Title: Human EDTA plasma from fasting healthy adults: whole blood held at 37 °C versus 4 °C before centrifugation

Venous blood from healthy adult volunteers was drawn into EDTA tubes after an overnight fast. The blood was left standing at body temperature or at 4 °C for up to three and a half hours before the plasma was separated by centrifugation, mimicking delays in clinical sample handling. Until centrifugation, the red and white blood cells stay in contact with the plasma and remain metabolically active, more so when warm. The 37 °C samples were held for 90 to 210 min and the 4 °C samples for 5 to 210 min.

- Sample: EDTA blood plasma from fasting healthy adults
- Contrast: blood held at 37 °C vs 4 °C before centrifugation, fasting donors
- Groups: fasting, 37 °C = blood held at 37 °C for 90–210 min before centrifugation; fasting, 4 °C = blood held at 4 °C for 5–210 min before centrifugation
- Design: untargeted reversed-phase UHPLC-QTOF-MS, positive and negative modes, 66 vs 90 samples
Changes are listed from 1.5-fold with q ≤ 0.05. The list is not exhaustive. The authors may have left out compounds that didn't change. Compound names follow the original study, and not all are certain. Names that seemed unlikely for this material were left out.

Of 8 compounds compared, 5 were higher and none lower in “fasting, 37 °C” than in “fasting, 4 °C”.

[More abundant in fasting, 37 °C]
Pyruvic acid: 3.2-fold, 66/66 agree; Lactic acid: 2.6-fold, 66/66 agree; CAR 18:2: 2.4-fold, 65/66 agree; Hypoxanthine: 2.4-fold, 57/66 agree; CAR 18:1: 1.5-fold, 62/66 agree.

Pyruvic and lactic acid rise together, consistent with blood cells continuing glycolysis in the tube when kept warm. Hypoxanthine, a purine breakdown product, and the long-chain acylcarnitines CAR 18:2 and CAR 18:1 also increase. The same shift appears in blood from non-fasting donors held at 37 °C and partly at 25 °C, so it reflects handling temperature and not donor biology. The replicates are samples taken at several delay times from a smaller number of donors, so they are not independent individuals.